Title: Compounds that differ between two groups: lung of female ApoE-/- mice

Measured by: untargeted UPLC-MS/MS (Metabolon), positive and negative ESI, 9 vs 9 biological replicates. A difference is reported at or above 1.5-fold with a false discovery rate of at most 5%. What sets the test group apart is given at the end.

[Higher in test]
name	factor	replicates_agreeing	q
epsilon-(gamma-Glutamyl)lysine	4.5-fold	9/9	9e-10
Itaconic acid	4.2-fold	9/9	0.0001
Dihydrobiopterin	3.9-fold	9/9	3e-09
Pterin	3.7-fold	9/9	0.0001
LPS 16:0 (tentative)	3.5-fold	9/9	3e-09
Cysteine-glutathione disulfide	3.2-fold	9/9	0.03
Deoxycytidine	2.7-fold	9/9	7e-05
N-Palmitoleoyltaurine (tentative)	2.4-fold	8/8	0.02
Biopterin	2.3-fold	9/9	0.02
Cystathionine	2.2-fold	9/9	1e-05
Glycerophosphoinositol (tentative)	2.2-fold	9/9	1e-05
Methylsuccinic acid	2.1-fold	9/9	0.0009
N-Acetylputrescine	2.1-fold	9/9	0.0001
Glutarylcarnitine	2-fold	9/9	0.003
Quinolinic acid	2-fold	9/9	0.004
N-Oleoyl taurine	2-fold	9/9	0.005
PG 16:0_16:1 (tentative)	1.9-fold	9/9	1e-05
N1-Methyl-2-pyridone-5-carboxamide	1.9-fold	9/9	0.04
dCMP	1.9-fold	8/8	0.003
N-Acetylaspartic acid	1.8-fold	9/9	0.0006
LPG 18:0	1.8-fold	9/9	0.0006
N-Palmitoyltaurine	1.8-fold	9/9	0.003
Methyl glucopyranoside	1.8-fold	9/9	0.001
1-Methyladenosine	1.8-fold	9/9	0.003
LPI 18:1 (tentative)	1.8-fold	9/9	0.02
N-Linoleoyltaurine (tentative)	1.7-fold	9/9	0.009
LPI 18:2 (tentative)	1.7-fold	9/9	0.01
Deoxyuridine	1.7-fold	9/9	0.02
Cysteine	1.6-fold	9/9	0.009
Thioproline	1.6-fold	9/9	0.0009
LPC P-16:0 (tentative)	1.6-fold	9/9	0.0006
Hercynine (tentative)	1.6-fold	9/9	0.02
Tetradecanedioic acid	1.6-fold	9/9	0.002
LPG 16:0 (tentative)	1.6-fold	9/9	0.0006
HexCer 18:1;O2/16:0	1.6-fold	9/9	0.03
PC 16:1_18:3 (tentative)	1.6-fold	9/9	0.01
Dihydrouridine	1.6-fold	9/9	0.004
LPI 16:0 (tentative)	1.6-fold	9/9	0.003
PS 16:0_18:2	1.6-fold	9/9	0.009
N6,N6,N6-Trimethyllysine	1.5-fold	9/9	0.0005
Guanidinoethyl sulfonate	1.5-fold	9/9	0.04

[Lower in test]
metabolite	factor	replicates_agreeing	q
SM 39:2;O2 (tentative)	1.9-fold	8/8	0.002
SM 18:2;O2/18:1 (tentative)	1.8-fold	6/6	0.002
Imidazoleacetic acid	1.7-fold	9/9	0.005
Undecanedioic acid	1.5-fold	9/9	0.01
Suberic acid	1.5-fold	8/9	0.03
SM 18:2;O2/23:1 (tentative)	1.5-fold	8/9	0.004

The two groups: cigarette smoke vs filtered air, 3 months. Female ApoE-/- mice were exposed whole-body to diluted mainstream smoke from 3R4F reference cigarettes for 3 hours a day, 5 days a week, for 3 months, or to filtered air. Lungs were collected the day after the last exposure and a right lobe was profiled by untargeted liquid chromatography-mass spectrometry.

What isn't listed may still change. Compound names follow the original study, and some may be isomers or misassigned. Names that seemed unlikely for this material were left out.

Smoke raises itaconate, which activated macrophages make via the enzyme ACOD1 (IRG1), together with dihydrobiopterin, biopterin and pterin, products of the GTP cyclohydrolase pathway that is induced during inflammation. Quinolinate from the kynurenine pathway and the glutathione-related cysteine-glutathione disulfide also rise, in line with inflammatory and oxidative stress responses. Several N-acyltaurines and lysophospholipids increase, whereas a few sphingomyelins decrease.